== Polar metabolites and lipids in liver of male C57BL/6J mice on a normal diet (positive-ion LC-MS) ==

Livers were taken from adult male C57BL/6J mice fed a normal diet for 8 weeks, and served as controls in a gallstone study. The mice were fasted for 8 hours before sacrifice. Metabolites were extracted in methanol and water and profiled by untargeted reversed-phase liquid chromatography–mass spectrometry in positive ion mode.

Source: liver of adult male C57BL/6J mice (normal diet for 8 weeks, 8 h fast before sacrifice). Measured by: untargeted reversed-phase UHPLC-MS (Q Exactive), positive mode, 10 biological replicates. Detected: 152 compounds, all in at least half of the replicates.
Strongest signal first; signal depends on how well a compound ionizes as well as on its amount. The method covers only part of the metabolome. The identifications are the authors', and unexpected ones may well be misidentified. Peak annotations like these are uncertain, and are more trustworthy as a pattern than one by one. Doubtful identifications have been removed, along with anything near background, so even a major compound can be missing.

LPC 16:0; Glutathione; LPC 20:4; LPC 18:1; Glutamic acid; Carnitine; Hypoxanthine; Tauroursodeoxycholic acid; Pantetheine 4'-phosphate; Ergothioneine; Creatine.
Pseudouridine; Ophthalmic acid; Glutamine; LPC 16:1; Lysine; Adenosine; Xanthosine; S-Adenosylhomocysteine; CAR 16:0; ADMA; Histidine.
Taurine; N-Acetylglutamic acid; CAR 3:0; N-Glycolylneuraminic acid; CDP-choline; Ile-Pro; ADP-ribose; 5-Methyltetrahydrofolic acid; Glycerophosphocholine; 2-Aminoadipic acid; Aspartic acid.
UDP-N-acetylgalactosamine; LPC 18:3; HexCer 18:1;O2/16:0; Guanosine; Lys-Val; Ornithine; Sphingosine; Riboflavin; Lys-Tyr; LPC O-18:1; Docosahexaenoic acid.
Arachidonic acid; Asparagine; Glucose; N1-Methyl-2-pyridone-5-carboxamide; FMN; N-Acetylglucosamine; LPC 15:0; Cytidine; N6,N6,N6-Trimethyllysine; LPC 20:2; UDP.
Thiamine monophosphate; gamma-Glu-Leu; LPC 20:5; Tauro-beta-muricholic acid; Pipecolic acid; LPC O-18:0; 5'-Methylthioadenosine; Pyridoxamine 5'-phosphate; Trigonelline; Saccharopine; CAR 12:0.
gamma-Glu-Cys; Linoleic acid; gamma-Glu-Val; Cystathionine; Phe-Gly; N-Acetylornithine; gamma-Linolenic acid; CAR 4:0; Gly-Thr; Pantetheine; 1-Methylguanosine.
4-Hydroxyproline; 13-HODE; Ala-Thr; Stachydrine; Leu-Gly; Glycerophosphoinositol; gamma-Glu-Ala; Hexanoylglycine; Leu-Ser; CAR 8:0; N6-Acetyllysine.
Phenylacetylglycine; Val-Phe; Valerylglycine; Homoarginine; Gln-Leu; Glycerol 3-phosphate; Gly-Met; Phosphoethanolamine; Val-Glu; N-Acetylmethionine; Pro-Trp.
N-Acetylleucine; Ile-Ala; Ala-Tyr; Gly-His; Arg-Val; Val-Ile; N1-Acetylspermidine; Ile-Ser; Phe-Thr; Val-His; Tyr-Glu.
Phenylpropionylglycine; Ile-Ile; Ser-Val; Ala-Phe; Ala-Leu; Asn-Leu; Phe-Asp; Gly-Trp; Val-Thr; myo-Inositol; Phosphoenolpyruvic acid.
Arginine; Deoxyinosine; Ile-Val; Phe-Ala; Arg-Ile: found in 9 of 10; Ser-Ile; Leu-Leu; Val-Leu; Leu-Tyr; Glu-Val; Val-Ser.
Glu-Tyr; Hyodeoxycholic acid; His-Ile; Ile-Asp; Tyr-Ala; S1P; Ile-Leu; Thr-Ile; Homocysteine; Glu-Trp; Gln-Ile: found in 9 of 10.
Ala-Trp; Tyr-Leu: found in 9 of 10; Ile-Trp; Met-Val; Tyr-Ile; Trp-Val; beta-Muricholic acid: found in 9 of 10; Thr-Leu: found in 7 of 10; Biotin: found in 8 of 10.

Lysophosphatidylcholines, led by LPC 16:0, dominate the list, together with glutathione, glutamate, carnitine and hypoxanthine. Taurine-conjugated bile acids such as tauroursodeoxycholic acid are prominent, as expected for mouse liver, and tauro-beta-muricholic acid is also present. Ergothioneine, stachydrine and trigonelline most likely come from the diet.